Metabolite levels across Sojae Semen Praeparatum fermentation of black soybeans (Glycine max): day 0, day 5 and day 20, negative-ion LC-MS

Sojae Semen Praeparatum is made by steaming black soybeans that have absorbed a herbal decoction. The beans are then molded for five days, washed, and incubated sealed for fifteen more days. Whole beans were sampled before fermentation, at the end of the five-day mold stage, and at the end of sealed incubation. They were extracted with aqueous methanol and profiled by untargeted reverse-phase LC-MS in negative ion mode, with putative compound annotations.

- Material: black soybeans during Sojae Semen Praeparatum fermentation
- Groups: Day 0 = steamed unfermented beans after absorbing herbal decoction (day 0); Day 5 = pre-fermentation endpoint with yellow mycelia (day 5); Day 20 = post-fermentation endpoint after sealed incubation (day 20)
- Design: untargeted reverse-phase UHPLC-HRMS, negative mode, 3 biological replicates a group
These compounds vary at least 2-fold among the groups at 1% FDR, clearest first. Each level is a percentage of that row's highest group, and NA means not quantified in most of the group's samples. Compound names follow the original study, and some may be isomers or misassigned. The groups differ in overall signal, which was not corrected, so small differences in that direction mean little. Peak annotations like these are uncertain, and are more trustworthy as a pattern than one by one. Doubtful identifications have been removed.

compound	Day 0	Day 5	Day 20
Leu-Ala	<1	84	100
Val-Pro	<1	35	100
Gly-Leu	1	21	100
AMP	1	88	100
N-Acetylphenylalanine	2	6	100
Tyr-Ala	2	22	100
Arabitol	3	100	17
Glutamine	3	65	100
Phe-Ala	3	61	100
Mannitol	18	100	8
Val-Gln	7	11	100
Val-Phe	6	40	100
Inosine	9	100	33
Azelaic acid	100	9	25
Serine	12	51	100
Indole-3-acetic acid	100	15	19
Phenyllactic acid	24	16	100
Glycine	17	21	100
Tyrosine	16	17	100
Indolelactic acid	18	36	100
N-Acetylalanine	24	26	100
Glyceric acid	100	33	20
Arabinonic acid	100	25	72

Short dipeptides (Leu-Ala, Val-Pro, Gly-Leu, Tyr-Ala) and N-acetylphenylalanine rise steadily to peak at day 20, consistent with ongoing protein breakdown. Arabitol, mannitol and inosine instead peak at day 5, when mold growth is at its height. Azelaic acid, indole-3-acetic acid and glyceric acid are highest in the unfermented beans. The three replicates per stage are parallel tanks from a single fermentation batch, so batch-to-batch variation is not captured.